Title: TG 16:0_18:1_18:2

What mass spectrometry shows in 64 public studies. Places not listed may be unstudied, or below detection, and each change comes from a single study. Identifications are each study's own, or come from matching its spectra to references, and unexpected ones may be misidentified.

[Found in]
* blood plasma (Homo sapiens)	8 studies
* blood serum (Homo sapiens)	6 studies
* liver (Mus musculus)	5 studies
* heart (Mus musculus)	4 studies
* blood plasma (Mus musculus)	3 studies
* root (Arabidopsis thaliana)	2 studies
* colon contents (Mus musculus)	2 studies
* skin (Anas platyrhynchos)	1 study
* whole organism (Aphis gossypii)	1 study
* shoot (Arabidopsis thaliana)	1 study
* coelomic fluid (Azumapecten farreri)	1 study
* wing (Bombyx mori)	1 study
* liver (Canis lupus familiaris)	1 study
* lung (Canis lupus familiaris)	1 study
* lung (Canis lupus familiaris with Toxocara canis)	1 study
* kidney marrow (Danio rerio)	1 study
* cultured cells (Emiliania huxleyi)	1 study
* cultured cells (Emiliania huxleyi with Emiliania huxleyi virus)	1 study
* peripheral blood mononuclear cells (Homo sapiens)	1 study
* HCT116 cells (Homo sapiens)	1 study
* blood (Homo sapiens)	1 study
* iPSC-derived brain organoids (Homo sapiens)	1 study
* colorectal tumor (Homo sapiens)	1 study
* LIM1215 cells (Homo sapiens)	1 study
* HEC-1-B cells (Homo sapiens)	1 study
* urine (Homo sapiens)	1 study
* gingiva (Homo sapiens)	1 study
* meningioma (Homo sapiens)	1 study
* OVCAR-8 cells (Homo sapiens)	1 study
* 786-O cells (Homo sapiens)	1 study
* corpus callosum (Homo sapiens)	1 study
* PANC-1 cells (Homo sapiens)	1 study
* larva (Lysiphlebia japonica)	1 study
* pupa (Lysiphlebia japonica)	1 study
* skin wound (Mus musculus)	1 study
* spleen B cells (Mus musculus)	1 study
* skin (Mus musculus)	1 study
* C2C12 cells (Mus musculus)	1 study
* hepatocytes (Mus musculus)	1 study
* milk (Mus musculus)	1 study
* colon contents (Mus musculus with Toxoplasma gondii)	1 study
* kidney (Mus musculus)	1 study
* cerebral cortex (Mus musculus)	1 study
* retina (Mus musculus)	1 study
* colon contents (Mus musculus with Trichinella spiralis)	1 study
* backfat (Sus scrofa)	1 study
* liver (Sus scrofa)	1 study
* larva (Tenebrio molitor)	1 study
* larva (Thitarodes xiaojinensis)	1 study
* larva (Thitarodes xiaojinensis with Ophiocordyceps sinensis)	1 study
* anther (Triticum aestivum)	1 study
* leaf (Zea mays)	1 study

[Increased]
* pupae vs 3-day-old larvae — whole bodies of the parasitoid wasp Lysiphlebia japonica dissected from cotton-melon aphids — 6.2-fold (n=6)
* oxygen-induced retinopathy vs normal development, postnatal day 15 — retinas of C57BL/6J mouse pups — 1.5-fold (n=6)
* 100 ng/ml tunicamycin vs 0.01% DMSO mock, ire1a ire1b double mutant — shoots of 14-day-old Arabidopsis thaliana seedlings grown in vitro — 2.6-fold (n=6)
* ire1a ire1b double mutant vs wild type, both on 30 ng/ml tunicamycin — shoots of 14-day-old Arabidopsis thaliana seedlings grown in vitro — 1.7-fold (n=6)
* ire1a ire1b double mutant vs wild type, both on 100 ng/ml tunicamycin — shoots of 14-day-old Arabidopsis thaliana seedlings grown in vitro — 3.2-fold (n=6)
* ire1a ire1b double mutant vs wild type, both on tunicamycin — shoots of 14-day-old Arabidopsis thaliana seedlings grown in vitro — 1.8-fold (n=6)

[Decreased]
* acute Toxoplasma gondii ME49 infection (day 10) vs PBS-gavaged uninfected — colonic contents of female C57BL/6J mice — 6.1-fold (n=6)
* periodontitis vs periodontally healthy — human gingival tissue biopsies — 1.6-fold (n=32)
* ECI2 overexpression vs negative control vector — human HCT116 colorectal cancer cells — 1.9-fold (n=3)
* bzip60-3 vs wild type, both on 100 ng/ml tunicamycin — roots of 14-day-old Arabidopsis thaliana seedlings grown in vitro — 1.8-fold (n=6)
* tunicamycin (100 ng/ml) vs DMSO, wild type — roots of 14-day-old Arabidopsis thaliana seedlings grown in vitro — 3-fold (n=6)
* tunicamycin (100 ng/ml) vs DMSO, IRE1A-complemented double mutant — roots of 14-day-old Arabidopsis thaliana seedlings grown in vitro — 2.8-fold (n=6)
* tunicamycin (100 ng/ml) vs DMSO, IRE1B-complemented double mutant — roots of 14-day-old Arabidopsis thaliana seedlings grown in vitro — 2.5-fold (n=6)
* IRE1A-complemented vs ire1a ire1b double mutant, both on tunicamycin — shoots of 14-day-old Arabidopsis thaliana seedlings grown in vitro — 1.7-fold (n=6)
* Acaca deficiency vs control, day 8 after LCMV infection — donor T follicular helper cells sorted from spleens of mouse recipients 8 days after LCMV infection — 1.7-fold (n=4)